## Serum metabolites of antibiotic-treated versus untreated uninfected female C57BL/6 mice

Female C57BL/6 mice were given neomycin, ampicillin, vancomycin and metronidazole in drinking water for 14 days, a broad-spectrum cocktail used to deplete the gut microbiota. Serum from these uninfected mice was compared with serum from untreated, uninfected mice by negative-mode reversed-phase LC-MS. Many circulating compounds are made by gut bacteria and then conjugated by the host, for example by sulfation or glucuronidation in the liver.

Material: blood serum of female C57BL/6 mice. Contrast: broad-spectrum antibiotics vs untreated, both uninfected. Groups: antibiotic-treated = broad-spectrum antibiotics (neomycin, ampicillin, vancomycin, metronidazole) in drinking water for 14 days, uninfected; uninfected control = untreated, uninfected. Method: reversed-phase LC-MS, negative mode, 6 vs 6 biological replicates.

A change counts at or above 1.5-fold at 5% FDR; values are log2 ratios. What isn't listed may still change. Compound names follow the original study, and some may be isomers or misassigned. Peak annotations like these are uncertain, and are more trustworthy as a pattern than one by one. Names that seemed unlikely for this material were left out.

Of 63 compounds compared, 3 were higher and 9 lower in “antibiotic-treated” than in “uninfected control”.

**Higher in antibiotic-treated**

| molecule | log2 fold change |
| --- | --- |
| Tauro-beta-muricholic acid | +1.5 |
| N-Acetyltryptophan | +1.2 |
| Biliverdin | +0.6 |

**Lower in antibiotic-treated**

| metabolite | log2 fold change |
| --- | --- |
| Phenol sulfate | -12.6 |
| Indoxyl sulfate | -11.3 |
| Equol sulfate | -8.7 |
| Hippuric acid | -6.4 |

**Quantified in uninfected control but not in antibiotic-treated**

| metabolite | replicates detected |
| --- | --- |
| 7-Ketodeoxycholic acid | 6/6 |
| p-Cresol glucuronide | 6/6 |
| Chenodeoxycholic acid | 6/6 |
| Equol 4'-O-glucuronide | 6/6 |
| Indoxyl glucuronide | 6/6 |

Compounds that fall include bacterial or bacterial–host co-metabolites such as phenol sulfate, indoxyl sulfate, equol sulfate, hippuric acid and p-cresol glucuronide. Unconjugated or bacterially modified bile acids (chenodeoxycholic and 7-ketodeoxycholic acid) were not detected in treated mice. Tauro-beta-muricholic acid rises, which fits the loss of the bacterial bile-salt hydrolases that normally deconjugate it.